# Primary metabolites in roots of well-watered wild-type Arabidopsis thaliana (Col-0) at the start of a drought time course

Arabidopsis thaliana Col-0 seedlings were grown on agar plates, moved to soil and grown for several more weeks. The pots were then watered to field capacity, and these roots were sampled as the baseline of a water-withholding experiment. The roots were washed free of soil, separated from the shoots and frozen. Polar metabolites were extracted and measured by gas chromatography–time-of-flight mass spectrometry after methoximation and silylation.

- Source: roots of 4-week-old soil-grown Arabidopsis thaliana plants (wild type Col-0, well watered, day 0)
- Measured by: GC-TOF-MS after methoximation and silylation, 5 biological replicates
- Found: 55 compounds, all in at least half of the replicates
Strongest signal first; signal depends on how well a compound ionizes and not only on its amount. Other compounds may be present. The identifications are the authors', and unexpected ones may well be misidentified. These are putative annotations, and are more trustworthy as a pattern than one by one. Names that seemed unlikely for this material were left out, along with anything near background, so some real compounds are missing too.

Pyroglutamic acid; GABA; Glucose; Sucrose; Aspartic acid; Glutamic acid; Serine; Citric acid; Valine; Threonine; Malic acid; Asparagine; Proline; Phosphate; Glyceric acid; Galactinol; Stearic acid; Dehydroascorbic acid; Glycine; myo-Inositol; Leucine; Glycerol; Isoleucine; Benzoic acid; Fumaric acid; Urea; Fructose; Succinic acid; Glutamine.
Maltose; Pyruvic acid; Tyrosine; Lysine; Methionine; Threonic acid; Phenylalanine; Glucose 6-phosphate; Glycolic acid; Putrescine; beta-Alanine; Alanine; Ornithine; Nicotinic acid; Galactose; 2-Oxoglutaric acid; Raffinose; Salicylic acid; Spermidine; Glycerol 3-phosphate; Fructose 6-phosphate; Ribulose 5-phosphate; Adenine; 4-Hydroxyproline; Tryptophan; Arginine.

Pyroglutamic acid ranks first, but in this method much of it forms when glutamine and glutamate cyclize during derivatization, so its rank overstates the amount present in the tissue. GABA, glucose, sucrose, aspartate and glutamate follow. The osmoprotectant sugar raffinose is low in these unstressed roots.